# Metabolites on facial skin of mouse carcasses two days after death from hemorrhagic shock

Mice were killed by hemorrhagic shock, and their carcasses were left to decompose. Two days after death, during the bloating stage, the facial skin was swabbed. A swab collects the host's skin-surface compounds together with products of the skin microbes that multiply after death, so this is a mixed host and microbial sample.

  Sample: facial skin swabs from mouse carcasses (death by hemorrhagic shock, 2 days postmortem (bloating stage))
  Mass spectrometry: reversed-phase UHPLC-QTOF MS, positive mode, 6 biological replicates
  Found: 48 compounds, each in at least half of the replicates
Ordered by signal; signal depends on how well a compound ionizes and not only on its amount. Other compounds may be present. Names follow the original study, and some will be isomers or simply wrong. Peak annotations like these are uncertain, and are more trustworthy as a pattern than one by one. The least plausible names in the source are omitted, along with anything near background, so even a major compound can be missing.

  Pipecolic acid
  Glutamic acid
  Val-Ile
  Betaine
  Proline
  N-Acetylputrescine
  Isoleucine
  Arginine
  Urocanic acid
  Valine
  Dimethylglycine
  Pyroglutamic acid
  Val-Phe
  Pro-Ile
  Nicotinic acid
  Tryptophan
  Thymine
  Uracil
  Nicotinamide
  Ile-Pro
  Histidine
  Tyrosine
  Glutamine
  N-Acetylcadaverine
  Imidazolelactic acid
  Pro-Pro
  1-Methylimidazoleacetic acid
  ADMA
  Sphinganine
  Pantothenic acid
  N2-Acetyllysine
  Citrulline
  CAR 2:0
  Ala-Leu
  Sphingosine
  Thymidine
  Oleoyl ethanolamide
  Stearoyl ethanolamide
  Lys-Gly
  Val-Glu
  Gly-Leu
  Palmitoylethanolamide
  Val-Pro
  Ile-Thr
  N6,N6,N6-Trimethyllysine
  Ile-Glu
  Pro-Val
  Ile-Gln

Small polar compounds lead the list, chiefly amino acids, betaine, pipecolic acid and short dipeptides. Urocanic acid and pyroglutamic acid are both components of the skin's natural moisturizing factor. N-acetylputrescine and N-acetylcadaverine are acetylated amines that arise from ornithine and lysine breakdown, which postmortem bacteria can carry out.